3,5-Dicaffeoylquinic acid

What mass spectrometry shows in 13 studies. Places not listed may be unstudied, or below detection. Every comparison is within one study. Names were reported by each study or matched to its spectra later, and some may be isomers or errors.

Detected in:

- leaf (Achillea millefolium)  1 study
- leaf (Achyrocline satureioides)  1 study
- leaf (Aldama robusta)  1 study
- leaf (Anteremanthus hatschbachii)  1 study
- leaf (Arnica montana)  1 study
- leaf (Baccharis albilanosa)  1 study
- leaf (Baccharis glaziovii)  1 study
- leaf (Baccharis organensis)  1 study
- leaf (Bidens pilosa)  1 study
- leaf (Blanchetia heterotricha)  1 study
- leaf (Camellia sinensis)  1 study
- leaf (Chresta exsucca)  1 study
- leaf (Chronopappus bifrons)  1 study
- leaf (Chuquiraga spinosa)  1 study
- leaf (Cynara scolymus)  1 study
- leaf (Eremanthus capitatus)  1 study
- leaf (Espeletia spp.)  1 study
- leaf (Gymnanthemum amygdalinum)  1 study
- leaf (Heterocoma gracilis)  1 study
- leaf (Lychnophora salicifolia)  1 study
- leaf (Lychnophora santosii)  1 study
- bud (Lycium barbarum)  1 study
- leaf (Nicotiana tabacum)  1 study
- root (Nicotiana tabacum)  1 study
- stem (Peucedanum praeruptorum)  1 study
- leaf (Peucedanum praeruptorum)  1 study
- flower (Peucedanum praeruptorum)  1 study
- leaf (Smallanthus sonchifolius)  1 study
- fruit (Solanum lycopersicum)  1 study
- leaf (Solanum tuberosum)  1 study
- leaf (Tanacetum parthenium)  1 study
- leaf (Vernonanthura beyrichii)  1 study
- leaf (Vernonanthura phosphorica)  1 study
- flower (Vitex negundo)  1 study
- stem (Vitex negundo)  1 study
- leaf (Vitex negundo)  1 study
- pasture forage (microbial community)  1 study

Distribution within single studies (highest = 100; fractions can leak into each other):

- Vitex negundo: stem 100, flower 29, leaf 6

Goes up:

- 90 days vs 15 days after sprouting, in leaves of field-grown Smallanthus sonchifolius (yacón) plants: 18-fold (n=3)
- chemical plus bio-organic fertilizer vs chemical fertilizer alone, in roots of Nicotiana tabacum plants grown in rhizoboxes: 1.7-fold (n=3)

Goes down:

- post-herbivory (6 weeks after leaf beetle feeding) vs no herbivory, in surface-sterilized leaves of field-grown Camellia sinensis (cultivar Zhuyeqi) tea plants: 2.1-fold (n=3)

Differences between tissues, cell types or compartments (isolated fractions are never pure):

- flower vs stem, in Vitex negundo: 3.2-fold lower (n=3)
- flower vs leaf, in Vitex negundo: 4.8-fold higher (n=3)
- root vs leaf, vegetative stage, in Peucedanum praeruptorum: 400-fold lower (n=3)
- stem vs leaf, in Vitex negundo: 17-fold higher (n=3)